# Metabolites detected in human serum by untargeted reversed-phase LC-MS in positive ion mode, from patients with drug-induced liver injury, other liver disease and healthy people

Serum was taken from three groups: hospitalized patients with drug-induced liver injury, hospitalized patients with liver disease of other causes including cirrhosis, and healthy people attending routine check-ups. Metabolites were extracted with acetonitrile and methanol. They were separated on a reversed-phase column and detected by mass spectrometry in positive ion mode, with names assigned by matching accurate mass and fragment spectra to databases and a spectral library. The study highlighted sphingolipids, the lipid family that includes sphingomyelins and ceramides, as candidate markers of drug-induced liver injury.

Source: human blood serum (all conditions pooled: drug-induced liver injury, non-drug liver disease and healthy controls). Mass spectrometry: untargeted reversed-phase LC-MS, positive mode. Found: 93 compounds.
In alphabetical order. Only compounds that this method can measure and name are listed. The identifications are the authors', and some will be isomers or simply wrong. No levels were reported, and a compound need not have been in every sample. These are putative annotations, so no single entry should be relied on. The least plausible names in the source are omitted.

- 1-Methyluric acid
- 3-Methylxanthine
- 4-Pyridoxic acid
- 5'-Methylthioadenosine
- 7-Methylguanine
- Aconitic acid
- Anthranilic acid
- Arginine
- Bilirubin
- CAR 10:0
- CAR 12:0
- CAR 12:1
- CAR 14:0
- CAR 14:1
- CAR 16:0
- CAR 18:0
- CAR 2:0
- CAR 3:0
- CAR 4:0
- CAR 5:0
- CAR 8:0
- Carnitine
- Cholesterol
- Choline
- Citric acid
- Cortisol
- Cortisone
- Creatine
- Creatinine
- Dehydroepiandrosterone sulfate
- gamma-Glu-Tyr
- Glutamine
- Glycocholic acid
- Glycodeoxycholic acid
- Hippuric acid
- Histidine
- Hypoxanthine
- Indole-3-acetic acid
- Indole-3-propionic acid
- Inosine
- Kynurenic acid
- Kynurenine
- LPC 15:0
- LPC 16:1
- LPC 17:0
- LPC 18:1
- LPC 18:3
- LPC P-16:0
- LPE 16:0
- LPE 16:1
- LPE 18:0
- LPE 18:1
- LPE 18:2
- Lysine
- Malic acid
- Methionine
- MG 16:0
- N-Acetyltyrosine
- Nicotinamide
- Pantothenic acid
- Paraxanthine
- PC 15:0_18:2
- PC 16:0_18:2
- PC 16:0_22:6
- PC 18:0_20:4
- PC 18:0_22:6
- PC 18:1_18:1
- PC 18:1_22:6
- PC P-18:0/20:4
- Phenylacetylglutamine
- Phenylalanine
- Pipecolic acid
- Pro-Tyr
- Pyroglutamic acid
- Riboflavin
- Ser-Leu
- SM 18:1;O2/14:0
- SM 18:1;O2/18:0
- SM 18:1;O2/20:0
- SM 18:1;O2/22:1
- SM 18:1;O2/24:1
- Sphinganine
- Stachydrine
- Succinic acid
- Taurine
- TG 18:2_18:2_18:2
- Tyr-Leu
- Tyrosine
- Undecanedioic acid
- Urea
- Uric acid
- Uridine
- Valine

Positive mode picks up a long series of acylcarnitines, from acetylcarnitine to stearoylcarnitine, which carry fatty acids into mitochondria. It also detects several sphingomyelins with different acyl chains, along with sphinganine, an early precursor in their synthesis. Caffeine metabolites such as paraxanthine and 1-methyluric acid, and stachydrine, which comes from plant foods, are dietary in origin.